12-Ketochenodeoxycholic acid

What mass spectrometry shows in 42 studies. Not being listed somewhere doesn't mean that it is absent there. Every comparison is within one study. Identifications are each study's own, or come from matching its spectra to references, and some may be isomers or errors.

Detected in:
* feces (Homo sapiens) [16 studies]
* feces (Mus musculus) [11 studies]
* cecal contents (Mus musculus) [2 studies]
* blood serum (Bos taurus) [1 study]
* feces (Felis catus) [1 study]
* umbilical cord blood (Homo sapiens) [1 study]
* meconium (Homo sapiens) [1 study]
* urine (Homo sapiens) [1 study]
* blood serum (Homo sapiens) [1 study]
* blood plasma (Homo sapiens) [1 study]
* feces (Mus musculus with Chlamydia muridarum) [1 study]
* colon contents (Mus musculus) [1 study]
* blood serum (Mus musculus) [1 study]
* feces (Mus musculus with Saccharomyces boulardii) [1 study]
* intestinal contents (Mus musculus) [1 study]
* colon (Mus musculus) [1 study]
* gut contents (Mus musculus) [1 study]
* blood plasma (Rattus norvegicus) [1 study]
* ileal contents (Rattus norvegicus) [1 study]
* cecal content (Rattus norvegicus) [1 study]
* blood serum (Rattus norvegicus) [1 study]
* feces (Rattus norvegicus) [1 study]

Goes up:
* Pangxiejiao extract 1 g/kg/d vs none, both on high-fat high-fructose diet — blood plasma of male Sprague-Dawley rats — 4× (n=6)
* oral live C. muridarum vs SPG control, day 7 — feces of female C57BL/6J mice — 6.2× (n=6)
* inflammatory bowel disease vs healthy controls — human feces — 8.6× (n=43)

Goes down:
* high-fat high-fructose diet vs basal diet (10 weeks) — blood plasma of male Sprague-Dawley rats — 2.5× (n=6)